Metabolites in culture medium from human Ect1/E6E7 ectocervical epithelial cells

Ect1/E6E7 is a human ectocervical epithelial cell line immortalized with the HPV16 E6 and E7 genes. The cells were grown in antibiotic-free keratinocyte serum-free medium, and the medium was collected after a further 24 hours without bacteria. They are the unexposed baseline for studying how vaginal bacteria change what the cervicovaginal epithelium releases. Spent medium holds both leftover medium ingredients and compounds the cells took up, converted or secreted.

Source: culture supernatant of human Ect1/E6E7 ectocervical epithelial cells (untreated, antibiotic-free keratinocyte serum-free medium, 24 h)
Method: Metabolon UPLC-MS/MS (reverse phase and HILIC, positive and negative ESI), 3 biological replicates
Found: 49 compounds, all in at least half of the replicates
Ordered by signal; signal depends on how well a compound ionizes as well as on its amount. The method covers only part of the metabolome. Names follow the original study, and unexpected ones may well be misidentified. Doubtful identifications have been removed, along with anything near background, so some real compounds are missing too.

Lactic acid; Ornithine; 5'-Methylthioadenosine; 3-Methyl-2-oxobutanoic acid; Ketoleucine; Cysteine-glutathione disulfide; Orotic acid; ADMA or SDMA; N1-Acetylspermidine; 3-Hydroxyisovaleric acid; Citric acid; N-Acetylglutamic acid; Imidazoleacetic acid; N-Acetylalanine; 3-Hydroxybutyric acid; Deoxyuridine; 3-Hydroxyisobutyric acid; Butyric acid or Isobutyric acid; 3-Hydroxy-3-methylglutaric acid.
Thymine; MG 18:1: detected in 2 of 3; 3-Aminoisobutyric acid; 3-Methyl-2-oxovaleric acid; 2-Hydroxy-3-methylbutyric acid; Guanidoacetic acid; N-Formylmethionine; Pyridoxamine; Azelaic acid; 7-Methylguanine: detected in 2 of 3; Pseudouridine; 3-Hydroxyhexanoic acid: detected in 2 of 3; 4-Acetamidobutanoic acid: detected in 2 of 3; Phe-Gly; N-Lactoylleucine; N-Acetylproline: detected in 2 of 3; N-Lactoylvaline; Guanine: detected in 2 of 3; Dihydroorotic acid.
Leu-Gln (tentative); Pantoic acid: detected in 2 of 3; Cyclo(His-Pro): detected in 2 of 3; 3'-AMP; Trimethylamine N-oxide: detected in 2 of 3; Glycerophosphoglycerol: detected in 2 of 3; 5-Methyluridine; 2'-O-Methyluridine; Inosine; Nicotinamide riboside: detected in 2 of 3; Guanosine.

Lactate leads the list, as expected for cultured epithelial cells that export glycolytic end product. Ornithine, 5'-methylthioadenosine and two branched-chain keto acids (3-methyl-2-oxobutanoic acid and ketoleucine) follow, and 3-methyl-2-oxovaleric acid is present further down; the keto acids come from cellular transamination of valine, leucine and isoleucine. Signal intensity depends on how well each compound ionizes, so ranks across different compounds are only a rough guide.